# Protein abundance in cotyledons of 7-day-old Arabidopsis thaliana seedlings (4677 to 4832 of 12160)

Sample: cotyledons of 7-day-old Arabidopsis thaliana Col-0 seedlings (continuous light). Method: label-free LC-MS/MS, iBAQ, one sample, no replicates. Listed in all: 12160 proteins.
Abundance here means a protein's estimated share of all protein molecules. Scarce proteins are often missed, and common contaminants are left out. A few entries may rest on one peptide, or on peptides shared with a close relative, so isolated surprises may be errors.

{"rank": 4677, "gene_name": "CALS10", "protein": "Callose synthase 10", "amount (ppm)": 9.2}
{"rank": 4678, "gene_name": "PP16-1", "protein": "16 kDa phloem protein 1", "amount (ppm)": 9.2}
{"rank": 4679, "gene_name": "At2g33180", "protein": "(thale cress) hypothetical protein", "amount (ppm)": 9.2}
{"rank": 4680, "gene_name": "DEGP9", "protein": "Protease Do-like 9", "amount (ppm)": 9.2}
{"rank": 4681, "gene_name": "CBL7", "protein": "Calcineurin B-like protein 7", "amount (ppm)": 9.2}
{"rank": 4682, "gene_name": "MIRO2", "protein": "Mitochondrial Rho GTPase 2", "amount (ppm)": 9.2}
{"rank": 4683, "gene_name": "CSN6B", "protein": "COP9 signalosome complex subunit 6b", "amount (ppm)": 9.2}
{"rank": 4684, "gene_name": "At4g10140", "protein": "(thale cress) hypothetical protein", "amount (ppm)": 9.2}
{"rank": 4685, "gene_name": "PAL2", "protein": "Phenylalanine ammonia-lyase 2", "amount (ppm)": 9.2}
{"rank": 4686, "gene_name": "At4g12340", "protein": "AT4g12340/T4C9_180", "amount (ppm)": 9.2}
{"rank": 4687, "gene_name": "PAS1", "protein": "Peptidyl-prolyl cis-trans isomerase PASTICCINO1", "amount (ppm)": 9.2}
{"rank": 4688, "gene_name": "ACX1.2", "protein": "Putative peroxisomal acyl-coenzyme A oxidase 1.2", "amount (ppm)": 9.1}
{"rank": 4689, "gene_name": "TRO", "protein": "Protein TRAUCO", "amount (ppm)": 9.1}
{"rank": 4690, "gene_name": "At4g37660", "protein": "AT4g37660/F19F18_150", "amount (ppm)": 9.1}
{"rank": 4691, "gene_name": "PFK4", "protein": "ATP-dependent 6-phosphofructokinase 4, chloroplastic", "amount (ppm)": 9.1}
{"rank": 4692, "gene_name": "MES18", "protein": "Methylesterase 18", "amount (ppm)": 9.1}
{"rank": 4693, "gene_name": "AL7", "protein": "PHD finger protein ALFIN-LIKE 7", "amount (ppm)": 9.1}
{"rank": 4694, "gene_name": "COQ5", "protein": "2-methoxy-6-polyprenyl-1,4-benzoquinol methylase, mitochondrial", "amount (ppm)": 9.1}
{"rank": 4695, "gene_name": "At5g18200", "protein": "ADP-glucose phosphorylase", "amount (ppm)": 9.1}
{"rank": 4696, "gene_name": "At1g80940", "protein": "F23A5.30 protein", "amount (ppm)": 9.1}
{"rank": 4697, "gene_name": "ADT3", "protein": "Arogenate dehydratase 3, chloroplastic", "amount (ppm)": 9.1}
{"rank": 4698, "gene_name": "At3g26560", "protein": "Probable pre-mRNA-splicing factor ATP-dependent RNA helicase DEAH5", "amount (ppm)": 9.1}
{"rank": 4699, "gene_name": "ABCI10", "protein": "ABC transporter I family member 10", "amount (ppm)": 9.1}
{"rank": 4700, "gene_name": "ACS10", "protein": "Probable aminotransferase ACS10", "amount (ppm)": 9.1}
{"rank": 4701, "gene_name": "TCX5", "protein": "Protein tesmin/TSO1-like CXC 5", "amount (ppm)": 9.1}
{"rank": 4702, "gene_name": "LARP1C", "protein": "La-related protein 1C", "amount (ppm)": 9.1}
{"rank": 4703, "gene_name": "AT5G23200", "protein": "", "amount (ppm)": 9.1}
{"rank": 4704, "gene_name": "TIM8", "protein": "Mitochondrial import inner membrane translocase subunit TIM8", "amount (ppm)": 9.1}
{"rank": 4705, "gene_name": "NAC081", "protein": "Protein ATAF2", "amount (ppm)": 9.1}
{"rank": 4706, "gene_name": "At1g62620", "protein": "Flavin-containing monooxygenase FMO GS-OX-like 3", "amount (ppm)": 9.1}
{"rank": 4707, "gene_name": "At3g27230", "protein": "At3g27230", "amount (ppm)": 9.1}
{"rank": 4708, "gene_name": "PPD7", "protein": "PsbP domain-containing protein 7, chloroplastic", "amount (ppm)": 9.1}
{"rank": 4709, "gene_name": "At2g35790", "protein": "(thale cress) hypothetical protein", "amount (ppm)": 9}
{"rank": 4710, "gene_name": "At3g48195", "protein": "Uncharacterized protein At3g48195", "amount (ppm)": 9}
{"rank": 4711, "gene_name": "VAD1", "protein": "Protein VASCULAR ASSOCIATED DEATH 1, chloroplastic", "amount (ppm)": 9}
{"rank": 4712, "gene_name": "At1g08050", "protein": "T6D22.13", "amount (ppm)": 9}
{"rank": 4713, "gene_name": "At1g27030", "protein": "2-oxoadipate dioxygenase/decarboxylase", "amount (ppm)": 9}
{"rank": 4714, "gene_name": "At3g21290", "protein": "(thale cress) hypothetical protein", "amount (ppm)": 9}
{"rank": 4715, "gene_name": "At4g01995", "protein": "Beta-carotene isomerase D27", "amount (ppm)": 9}
{"rank": 4716, "gene_name": "At5g06830", "protein": "CDK5RAP3 protein homolog", "amount (ppm)": 9}
{"rank": 4717, "gene_name": "COX6A", "protein": "Cytochrome c oxidase subunit 6a, mitochondrial", "amount (ppm)": 9}
{"rank": 4718, "gene_name": "KIN11", "protein": "SNF1-related protein kinase catalytic subunit alpha KIN11", "amount (ppm)": 9}
{"rank": 4719, "gene_name": "At5g10950", "protein": "Tudor/PWWP/MBT superfamily protein", "amount (ppm)": 9}
{"rank": 4720, "gene_name": "NCER2", "protein": "Neutral ceramidase 2", "amount (ppm)": 9}
{"rank": 4721, "gene_name": "SCPL11", "protein": "Serine carboxypeptidase-like 11", "amount (ppm)": 9}
{"rank": 4722, "gene_name": "At1g66080", "protein": "Uncharacterized protein", "amount (ppm)": 9}
{"rank": 4723, "gene_name": "3BETAHSD/D1", "protein": "3beta-hydroxysteroid-dehydrogenase/decarboxylase isoform 1", "amount (ppm)": 9}
{"rank": 4724, "gene_name": "MBS2", "protein": "Protein METHYLENE BLUE SENSITIVITY 2", "amount (ppm)": 9}
{"rank": 4725, "gene_name": "At3g02060", "protein": "ATP-dependent DNA helicase At3g02060, chloroplastic", "amount (ppm)": 9}
{"rank": 4726, "gene_name": "CAMTA5", "protein": "Calmodulin-binding transcription activator 5", "amount (ppm)": 9}
{"rank": 4727, "gene_name": "WLIN2A", "protein": "LIM domain-containing protein WLIM2a", "amount (ppm)": 9}
{"rank": 4728, "gene_name": "At2g20020", "protein": "CRS2-associated factor 1, chloroplastic", "amount (ppm)": 9}
{"rank": 4729, "gene_name": "At5g56590", "protein": "Glucan endo-1,3-beta-glucosidase 13", "amount (ppm)": 9}
{"rank": 4730, "gene_name": "VHA-G2", "protein": "V-type proton ATPase subunit G2", "amount (ppm)": 9}
{"rank": 4731, "gene_name": "AAF", "protein": "Senescence-associated protein AAF, chloroplastic", "amount (ppm)": 9}
{"rank": 4732, "gene_name": "At5g48370", "protein": "HotDog ACOT-type domain-containing protein", "amount (ppm)": 9}
{"rank": 4733, "gene_name": "PSB27-2", "protein": "Photosystem II D1 precursor processing protein PSB27-H2, chloroplastic", "amount (ppm)": 9}
{"rank": 4734, "gene_name": "At5g11500", "protein": "NFACT RNA-binding domain-containing protein", "amount (ppm)": 9}
{"rank": 4735, "gene_name": "SSRP1", "protein": "FACT complex subunit SSRP1", "amount (ppm)": 9}
{"rank": 4736, "gene_name": "VPS51", "protein": "Vacuolar protein sorting-associated protein 51 homolog", "amount (ppm)": 9}
{"rank": 4737, "gene_name": "DJ1E", "protein": "DJ-1 protein homolog E", "amount (ppm)": 9}
{"rank": 4738, "gene_name": "At1g47970", "protein": "At1g47970", "amount (ppm)": 8.9}
{"rank": 4739, "gene_name": "PFD4", "protein": "Prefoldin subunit 4", "amount (ppm)": 8.9}
{"rank": 4740, "gene_name": "At3g03570", "protein": "(thale cress) hypothetical protein", "amount (ppm)": 8.9}
{"rank": 4741, "gene_name": "SRK2B", "protein": "Serine/threonine-protein kinase SRK2B", "amount (ppm)": 8.9}
{"rank": 4742, "gene_name": "At1g62600", "protein": "Flavin-containing monooxygenase FMO GS-OX-like 4", "amount (ppm)": 8.9}
{"rank": 4743, "gene_name": "At1g64850", "protein": "At1g64850/F13O11_15", "amount (ppm)": 8.9}
{"rank": 4744, "gene_name": "TIM9", "protein": "Mitochondrial import inner membrane translocase subunit TIM9", "amount (ppm)": 8.9}
{"rank": 4745, "gene_name": "At3g27180", "protein": "At3g27180", "amount (ppm)": 8.9}
{"rank": 4746, "gene_name": "At2g47010", "protein": "Calcium/calcium/calmodulin-dependent Serine/Threonine-kinase", "amount (ppm)": 8.9}
{"rank": 4747, "gene_name": "At4g33540", "protein": "Metallo-beta-lactamase family protein", "amount (ppm)": 8.9}
{"rank": 4748, "gene_name": "UGT87A2", "protein": "UDP-glycosyltransferase 87A2", "amount (ppm)": 8.9}
{"rank": 4749, "gene_name": "AHL13", "protein": "AT-hook motif nuclear-localized protein 13", "amount (ppm)": 8.9}
{"rank": 4750, "gene_name": "AT4G29520", "protein": "", "amount (ppm)": 8.9}
{"rank": 4751, "gene_name": "FEY", "protein": "Dehydrogenase/reductase SDR family member FEY", "amount (ppm)": 8.9}
{"rank": 4752, "gene_name": "C/VIF1", "protein": "Cell wall / vacuolar inhibitor of fructosidase 1", "amount (ppm)": 8.9}
{"rank": 4753, "gene_name": "At5g56900", "protein": "Zinc finger CCCH domain-containing protein 64", "amount (ppm)": 8.9}
{"rank": 4754, "gene_name": "At4g33180", "protein": "Alpha/beta-Hydrolases superfamily protein", "amount (ppm)": 8.9}
{"rank": 4755, "gene_name": "At5g24060", "protein": "Pentatricopeptide repeat (PPR) superfamily protein", "amount (ppm)": 8.9}
{"rank": 4756, "gene_name": "NHX1", "protein": "Sodium/hydrogen exchanger 1", "amount (ppm)": 8.9}
{"rank": 4757, "gene_name": "RUS6", "protein": "Protein root UVB sensitive 6", "amount (ppm)": 8.9}
{"rank": 4758, "gene_name": "At4g26650", "protein": "HnRNP-like protein", "amount (ppm)": 8.8}
{"rank": 4759, "gene_name": "NIFU5", "protein": "NifU-like protein 5, mitochondrial", "amount (ppm)": 8.8}
{"rank": 4760, "gene_name": "FIP37", "protein": "FKBP12-interacting protein of 37 kDa", "amount (ppm)": 8.8}
{"rank": 4761, "gene_name": "AT4G15820", "protein": "", "amount (ppm)": 8.8}
{"rank": 4762, "gene_name": "LECRK41", "protein": "L-type lectin-domain containing receptor kinase IV.1", "amount (ppm)": 8.8}
{"rank": 4763, "gene_name": "GLO5", "protein": "Glycolate oxidase 3", "amount (ppm)": 8.8}
{"rank": 4764, "gene_name": "AT5G55210", "protein": "", "amount (ppm)": 8.8}
{"rank": 4765, "gene_name": "RANBPM", "protein": "Ran-binding protein M homolog", "amount (ppm)": 8.8}
{"rank": 4766, "gene_name": "At4g32680", "protein": "Transmembrane protein", "amount (ppm)": 8.8}
{"rank": 4767, "gene_name": "At1g14820", "protein": "AT1G14820 protein", "amount (ppm)": 8.8}
{"rank": 4768, "gene_name": "HPR3", "protein": "Glyoxylate/hydroxypyruvate reductase HPR3", "amount (ppm)": 8.8}
{"rank": 4769, "gene_name": "ATP6-2", "protein": "ATP synthase subunit a-2", "amount (ppm)": 8.8}
{"rank": 4770, "gene_name": "AT3G49800", "protein": "", "amount (ppm)": 8.8}
{"rank": 4771, "gene_name": "At3g12010", "protein": "C18orf8", "amount (ppm)": 8.8}
{"rank": 4772, "gene_name": "ICDH", "protein": "Peroxisomal isocitrate dehydrogenase [NADP]", "amount (ppm)": 8.8}
{"rank": 4773, "gene_name": "GPT", "protein": "", "amount (ppm)": 8.8}
{"rank": 4774, "gene_name": "TOM1", "protein": "Tobamovirus multiplication protein 1", "amount (ppm)": 8.8}
{"rank": 4775, "gene_name": "PME21", "protein": "Probable pectinesterase/pectinesterase inhibitor 21", "amount (ppm)": 8.8}
{"rank": 4776, "gene_name": "AT5G40660", "protein": "", "amount (ppm)": 8.8}
{"rank": 4777, "gene_name": "At5g16870", "protein": "peptidyl-tRNA hydrolase", "amount (ppm)": 8.8}
{"rank": 4778, "gene_name": "GID8", "protein": "Protein GID8 homolog", "amount (ppm)": 8.8}
{"rank": 4779, "gene_name": "AS1", "protein": "Transcription factor AS1", "amount (ppm)": 8.8}
{"rank": 4780, "gene_name": "MOB1A", "protein": "MOB kinase activator-like 1A", "amount (ppm)": 8.8}
{"rank": 4781, "gene_name": "At4g39840", "protein": "Cell wall integrity/stress response component-like protein", "amount (ppm)": 8.8}
{"rank": 4782, "gene_name": "PCO4", "protein": "Plant cysteine oxidase 4", "amount (ppm)": 8.8}
{"rank": 4783, "gene_name": "At5g18420", "protein": "CCR4-NOT transcription complex subunit 11", "amount (ppm)": 8.7}
{"rank": 4784, "gene_name": "MRF2", "protein": "MA3 DOMAIN-CONTAINING TRANSLATION REGULATORY FACTOR 2", "amount (ppm)": 8.7}
{"rank": 4785, "gene_name": "CRY2", "protein": "Cryptochrome-2", "amount (ppm)": 8.7}
{"rank": 4786, "gene_name": "At5g25070", "protein": "Neurofilament light protein", "amount (ppm)": 8.7}
{"rank": 4787, "gene_name": "VPS9A", "protein": "Vacuolar protein sorting-associated protein 9A", "amount (ppm)": 8.7}
{"rank": 4788, "gene_name": "ndhT", "protein": "NAD(P)H-quinone oxidoreductase subunit T, chloroplastic", "amount (ppm)": 8.7}
{"rank": 4789, "gene_name": "PXN", "protein": "Peroxisomal nicotinamide adenine dinucleotide carrier", "amount (ppm)": 8.7}
{"rank": 4790, "gene_name": "At5g58200", "protein": "Phosphoesterase", "amount (ppm)": 8.7}
{"rank": 4791, "gene_name": "At3g15610", "protein": "Serine-threonine kinase receptor-associated protein", "amount (ppm)": 8.7}
{"rank": 4792, "gene_name": "WNK4", "protein": "Probable serine/threonine-protein kinase WNK4", "amount (ppm)": 8.7}
{"rank": 4793, "gene_name": "At3g51250", "protein": "Senescence/dehydration-associated protein At3g51250", "amount (ppm)": 8.7}
{"rank": 4794, "gene_name": "At3g28700", "protein": "Protein arginine methyltransferase NDUFAF7", "amount (ppm)": 8.7}
{"rank": 4795, "gene_name": "At1g27752", "protein": "Ubiquitin system component Cue protein", "amount (ppm)": 8.7}
{"rank": 4796, "gene_name": "NIC1", "protein": "Nicotinamidase 1", "amount (ppm)": 8.7}
{"rank": 4797, "gene_name": "MEX1", "protein": "Maltose excess protein 1, chloroplastic", "amount (ppm)": 8.7}
{"rank": 4798, "gene_name": "LOX3", "protein": "Lipoxygenase 3, chloroplastic", "amount (ppm)": 8.7}
{"rank": 4799, "gene_name": "AT4G14000", "protein": "", "amount (ppm)": 8.7}
{"rank": 4800, "gene_name": "At2g01220", "protein": "Uncharacterized protein At2g01220", "amount (ppm)": 8.7}
{"rank": 4801, "gene_name": "IBR5", "protein": "Protein-tyrosine-phosphatase IBR5", "amount (ppm)": 8.7}
{"rank": 4802, "gene_name": "MOS14", "protein": "Transportin MOS14", "amount (ppm)": 8.7}
{"rank": 4803, "gene_name": "WCRKC2", "protein": "Thioredoxin-like 3-2, chloroplastic", "amount (ppm)": 8.7}
{"rank": 4804, "gene_name": "ABCG32", "protein": "ABC transporter G family member 32", "amount (ppm)": 8.7}
{"rank": 4805, "gene_name": "At3g15160", "protein": "AP-5 complex subunit zeta-1", "amount (ppm)": 8.7}
{"rank": 4806, "gene_name": "At1g50920", "protein": "Nucleolar GTP-binding protein 1", "amount (ppm)": 8.6}
{"rank": 4807, "gene_name": "AL4", "protein": "PHD finger protein ALFIN-LIKE 4", "amount (ppm)": 8.6}
{"rank": 4808, "gene_name": "ENODL5", "protein": "Early nodulin-like protein 5", "amount (ppm)": 8.6}
{"rank": 4809, "gene_name": "At3g09050", "protein": "8-amino-7-oxononanoate synthase", "amount (ppm)": 8.6}
{"rank": 4810, "gene_name": "SUN3", "protein": "SUN domain-containing protein 3", "amount (ppm)": 8.6}
{"rank": 4811, "gene_name": "HIPP07", "protein": "Heavy metal-associated isoprenylated plant protein 7", "amount (ppm)": 8.6}
{"rank": 4812, "gene_name": "PIN3", "protein": "Auxin efflux carrier component 3", "amount (ppm)": 8.6}
{"rank": 4813, "gene_name": "EIF4B1", "protein": "Eukaryotic translation initiation factor 4B1", "amount (ppm)": 8.6}
{"rank": 4814, "gene_name": "TAAC", "protein": "Thylakoid ADP,ATP carrier protein, chloroplastic", "amount (ppm)": 8.6}
{"rank": 4815, "gene_name": "AT1G70480", "protein": "", "amount (ppm)": 8.6}
{"rank": 4816, "gene_name": "YAO", "protein": "U3 snoRNP-associated protein-like YAO", "amount (ppm)": 8.6}
{"rank": 4817, "gene_name": "At1g14010", "protein": "Transmembrane emp24 domain-containing protein p24delta7", "amount (ppm)": 8.6}
{"rank": 4818, "gene_name": "At5g45510", "protein": "Probable disease resistance protein At5g45510", "amount (ppm)": 8.6}
{"rank": 4819, "gene_name": "TOL3", "protein": "TOM1-like protein 3", "amount (ppm)": 8.6}
{"rank": 4820, "gene_name": "NAGS1", "protein": "Probable amino-acid acetyltransferase NAGS1, chloroplastic", "amount (ppm)": 8.6}
{"rank": 4821, "gene_name": "AT1G65190", "protein": "", "amount (ppm)": 8.6}
{"rank": 4822, "gene_name": "CYP40", "protein": "Peptidyl-prolyl cis-trans isomerase CYP40", "amount (ppm)": 8.6}
{"rank": 4823, "gene_name": "ARC5", "protein": "Dynamin-like protein ARC5", "amount (ppm)": 8.6}
{"rank": 4824, "gene_name": "TMK1", "protein": "Receptor protein kinase TMK1", "amount (ppm)": 8.5}
{"rank": 4825, "gene_name": "At3g01590", "protein": "glucose-6-phosphate 1-epimerase", "amount (ppm)": 8.5}
{"rank": 4826, "gene_name": "At4g22285", "protein": "Ubiquitin C-terminal hydrolases superfamily protein", "amount (ppm)": 8.5}
{"rank": 4827, "gene_name": "HMGCL", "protein": "Hydroxymethylglutaryl-CoA lyase, mitochondrial", "amount (ppm)": 8.5}
{"rank": 4828, "gene_name": "At1g29830", "protein": "Uncharacterized protein", "amount (ppm)": 8.5}
{"rank": 4829, "gene_name": "AEE9", "protein": "Probable acyl-activating enzyme 9", "amount (ppm)": 8.5}
{"rank": 4830, "gene_name": "UBL5", "protein": "Ubiquitin-like protein 5", "amount (ppm)": 8.5}
{"rank": 4831, "gene_name": "ATG16", "protein": "Autophagy-related protein 16", "amount (ppm)": 8.5}
{"rank": 4832, "gene_name": "At1g19860", "protein": "Zinc finger CCCH domain-containing protein 6", "amount (ppm)": 8.5}